Small molecules in low-temperature pork sausage after 4 days at 20 °C versus freshly cooked (negative-mode LC-MS)

Preservative-free sausages of minced pork belly with salt, starch and sugar, in natural porcine casing and steamed to 74 °C, were stored in air-permeable bags at 20 °C. Sausages stored for 4 days are compared here with freshly cooked ones. By day 4 the study's sequencing found Bacillus velezensis to be the most prevalent bacterium. Whole sausage was profiled by reversed-phase LC-MS/MS in negative ion mode.

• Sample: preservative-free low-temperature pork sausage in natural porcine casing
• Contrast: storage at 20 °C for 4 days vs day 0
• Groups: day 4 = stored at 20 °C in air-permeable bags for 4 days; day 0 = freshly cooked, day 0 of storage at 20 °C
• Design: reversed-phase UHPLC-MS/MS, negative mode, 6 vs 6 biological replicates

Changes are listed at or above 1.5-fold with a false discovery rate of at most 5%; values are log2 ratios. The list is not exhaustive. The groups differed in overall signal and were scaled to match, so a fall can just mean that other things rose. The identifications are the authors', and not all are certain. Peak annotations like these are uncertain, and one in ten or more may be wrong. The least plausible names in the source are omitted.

Of 69 compounds compared, 15 were higher and 4 lower in “day 4” than in “day 0”.

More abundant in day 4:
compound	log2_ratio	consistent_replicates
Tyr-Phe	+4.4	6/6
Lys-Leu	+4.1	6/6
Leu-Trp	+3.2	6/6
Fructose	+2.7	6/6
Hydrocinnamic acid	+2.4	6/6
Trp-Phe	+1.5	6/6
6-Phosphogluconic acid	+1.5	6/6
Lys-Val	+1.4	6/6
Phe-Phe	+1.3	6/6
GMP	+1.3	6/6
Threonic acid	+1.2	6/6
Proline	+1.0	6/6
Leu-Leu	+0.9	6/6
Val-Trp	+0.8	6/6
Glucose	+0.6	6/6

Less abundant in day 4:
name	log2_ratio	consistent_replicates
Pyrophosphate	-1.8	6/6
S-Adenosylhomocysteine	-1.1	6/6
FA 22:2	-0.9	6/6
Caprylic acid	-0.6	6/6

Dipeptides rise most, notably Tyr-Phe (about 21-fold) and Lys-Leu (about 17-fold), pointing to early protein breakdown. Fructose and hydrocinnamic acid also increase, while pyrophosphate and S-adenosylhomocysteine fall. Annotations come from library matching of an untargeted survey and should be treated as tentative. The six replicates per group come from five production batches, so they are not all independent.